**Serum metabolites 3 days after E. coli bladder infection versus uninfected female C57BL/6 mice**

Female C57BL/6 mice received the uropathogenic Escherichia coli strain CFT073 through a urethral catheter into the bladder, a standard model of ascending urinary tract infection. Serum taken 3 days later was compared with serum from uninfected, untreated mice. Both were analysed by negative-mode reversed-phase LC-MS.

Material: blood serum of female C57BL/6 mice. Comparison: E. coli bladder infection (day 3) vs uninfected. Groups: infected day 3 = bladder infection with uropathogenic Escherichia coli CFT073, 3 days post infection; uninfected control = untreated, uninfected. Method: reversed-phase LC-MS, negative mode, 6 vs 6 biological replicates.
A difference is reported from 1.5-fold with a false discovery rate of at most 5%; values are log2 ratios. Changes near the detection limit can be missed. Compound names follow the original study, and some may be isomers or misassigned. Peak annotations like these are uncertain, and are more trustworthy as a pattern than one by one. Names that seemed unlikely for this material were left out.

Of 65 compounds tested, 1 was higher and 2 lower in “infected day 3” than in “uninfected control”.

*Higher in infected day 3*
Molecule	Log2 ratio	Same direction in	q
12-HETE	+2.0	6/6	0.03

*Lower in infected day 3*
Name	Log2 ratio	Same direction in	q
7-Ketodeoxycholic acid	-3.3	6/6	0.009
Equol 4'-O-glucuronide	-1.7	6/6	0.02

12-HETE, a lipoxygenase product, is higher after infection. 7-ketodeoxycholic acid, a bile acid modified by bacteria, and equol glucuronide, derived from a soy compound converted by gut microbes, are lower. Serum 12-HETE partly reflects platelet activation during clotting.